# Serum metabolites in castration-resistant versus hormone-sensitive prostate cancer in men (negative-mode LC-MS)

Serum from men with castration-resistant prostate cancer was compared with serum from men whose prostate cancer still responds to hormone therapy, using untargeted reversed-phase liquid chromatography–mass spectrometry in negative ion mode. Castration resistance means the tumour keeps growing despite androgen deprivation, which lowers testosterone by suppressing the testes, often combined with drugs that block androgen action. Men at this stage are therefore on long-term hormonal treatment, and some may receive drugs that also block adrenal androgen synthesis.

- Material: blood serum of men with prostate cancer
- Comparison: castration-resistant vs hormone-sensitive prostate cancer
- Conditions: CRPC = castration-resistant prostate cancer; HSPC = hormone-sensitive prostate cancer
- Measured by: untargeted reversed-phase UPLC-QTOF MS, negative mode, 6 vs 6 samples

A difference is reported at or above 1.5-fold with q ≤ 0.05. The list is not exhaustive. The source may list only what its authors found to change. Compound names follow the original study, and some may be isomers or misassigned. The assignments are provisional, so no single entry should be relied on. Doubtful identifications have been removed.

Of 7 compounds tested, none was higher and 5 lower in “CRPC” than in “HSPC”.

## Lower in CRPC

| name | fold | same direction in |
| --- | --- | --- |
| Androsterone sulfate | 5.8-fold | 6/6 |
| Dehydroepiandrosterone sulfate | 4.5-fold | 6/6 |
| Stearic acid | 2.8-fold | 6/6 |
| 2-Hydroxybutyric acid | 1.8-fold | 6/6 |
| Glucose | 1.5-fold | 6/6 |

The two steroid sulfates, androsterone sulfate and dehydroepiandrosterone sulfate, show the largest decreases in the castration-resistant group. Both are sulfated androgen metabolites, largely of adrenal origin in castrated men, so the drop probably reflects hormonal treatment as much as the tumour itself. Samples within the castration-resistant group were less alike than those within the hormone-sensitive group.